19,20-DiHDPA

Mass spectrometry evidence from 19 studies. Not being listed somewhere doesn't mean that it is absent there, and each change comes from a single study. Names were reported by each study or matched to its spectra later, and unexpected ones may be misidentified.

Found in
- liver (Mus musculus) [6 studies]
- blood serum (Mus musculus) [6 studies]
- blood plasma (Mus musculus) [2 studies]
- blood plasma (Homo sapiens) [1 study]
- blood serum (Homo sapiens) [1 study]
- oral squamous cell carcinoma (Mus musculus) [1 study]
- kidney (Mus musculus) [1 study]
- bronchoalveolar lavage fluid (Mus musculus) [1 study]
- bronchoalveolar lavage fluid (Mus musculus with Influenza A virus) [1 study]

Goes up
- non-survivors vs survivors, after 72 h of CRRT [blood plasma of patients with sepsis-associated acute kidney injury receiving continuous renal replacement therapy]: 2x (n=22)
- influenza X31 infection (day 3) vs mock [bronchoalveolar lavage fluid of C57BL/6 mice]: 2.3x (n=10)
- influenza X31 infection (day 7) vs mock [bronchoalveolar lavage fluid of C57BL/6 mice]: 3.7x (n=10)
- influenza PR8 infection, 200 PFU (day 3) vs mock [bronchoalveolar lavage fluid of C57BL/6 mice]: 2.6x (n=10)
- influenza PR8 infection, 200 PFU (day 7) vs mock [bronchoalveolar lavage fluid of C57BL/6 mice]: 6.1x (n=10)
- influenza PR8 infection, 200 PFU (day 11) vs mock [bronchoalveolar lavage fluid of C57BL/6 mice]: 3.4x (n=10)
- influenza PR8 infection (19 days) vs mock (PBS, 19 days) [bronchoalveolar lavage fluid of C57BL/6 mice]: 2.8x (n=4)
- influenza PR8 infection (6 days) vs mock (PBS, 19 days) [bronchoalveolar lavage fluid of C57BL/6 mice]: 16x (n=4)
- influenza PR8 infection (9 days) vs mock (PBS, 19 days) [bronchoalveolar lavage fluid of C57BL/6 mice]: 20x (n=4)
- influenza PR8 infection (11 days) vs mock (PBS, 19 days) [bronchoalveolar lavage fluid of C57BL/6 mice]: 15x (n=4)
- influenza PR8 infection (13 days) vs mock (PBS, 19 days) [bronchoalveolar lavage fluid of C57BL/6 mice]: 6.7x (n=3)
- influenza PR8 infection (day 3) vs PBS mock [bronchoalveolar lavage fluid of C57BL/6 mice]: 4.9x (n=5)
- influenza PR8 infection (day 6) vs PBS mock [bronchoalveolar lavage fluid of C57BL/6 mice]: 8.4x (n=5)
- influenza PR8 infection (day 9) vs PBS mock [bronchoalveolar lavage fluid of C57BL/6 mice]: 18x (n=5)
- influenza PR8 infection (day 11) vs PBS mock (day 11) [bronchoalveolar lavage fluid of C57BL/6 mice]: 7.8x (n=5)
- influenza X31 day 3 vs mock (PBS, day 13) [bronchoalveolar lavage fluid of C57BL/6 mice]: 6.1x (n=4)
- influenza X31 day 5 vs mock (PBS, day 13) [bronchoalveolar lavage fluid of C57BL/6 mice]: 12x (n=4)
- influenza X31 day 7 vs mock (PBS, day 13) [bronchoalveolar lavage fluid of C57BL/6 mice]: 11x (n=4)
- influenza X31 day 10 vs mock (PBS, day 13) [bronchoalveolar lavage fluid of C57BL/6 mice]: 3.1x (n=4); this study has 4 more such comparisons
- high-fat high-sucrose diet vs low-fat low-sucrose diet [liver of C57BL/6 mice]: 1.7x (n=8)

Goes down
- postnatal day 56 vs postnatal day 21, vehicle-treated [liver of C57BL/6 mice]: 1.7x (n=6)